# His-Ile

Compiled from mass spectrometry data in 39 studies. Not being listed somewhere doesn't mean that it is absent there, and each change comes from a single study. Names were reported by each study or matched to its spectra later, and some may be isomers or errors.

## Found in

feces (Mus musculus): 6 studies
feces (Homo sapiens): 4 studies
saliva (Homo sapiens): 3 studies
liver (Eleutheronema tetradactylum): 2 studies
cecal contents (Gallus gallus): 2 studies
cecal contents (Mus musculus): 2 studies
colon contents (Mus musculus): 2 studies
liver (Mus musculus): 2 studies
cultured cells (Alexandrium pacificum): 1 study
fruiting body (Auricularia heimuer): 1 study
feces (Bos taurus): 1 study
hindgut (Cyprinus carpio): 1 study
hindgut (Cyprinus carpio with Aeromonas hydrophila): 1 study
jejunal contents (Gallus gallus): 1 study
HONE-1 cells (Homo sapiens): 1 study
myometrium (Homo sapiens): 1 study
left atrial appendage (Homo sapiens): 1 study
cultured cells (Komagataella phaffii): 1 study
heart left ventricle (Mus musculus): 1 study
colonic contents (Mus musculus): 1 study
gut contents (Mus musculus): 1 study
longissimus dorsi muscle (Oryctolagus cuniculus): 1 study
biceps femoris muscle (Sus scrofa): 1 study

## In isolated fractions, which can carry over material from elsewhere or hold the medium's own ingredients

cultured cells, culture medium (Enterococcus faecium): 1 study
cultured cells, culture medium (Lacticaseibacillus rhamnosus): 1 study
cultured cells, extracellular vesicles (Shewanella oneidensis): 1 study

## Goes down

LB broth culture supernatant for Sphingomonas paucimobilis | Sphingomonas paucimobilis-conditioned vs uninoculated LB medium | 5× (n=3)
feces of mice | antibiotic treatment vs none, both PRV-infected (2 dpi) | 2.1× (n=4)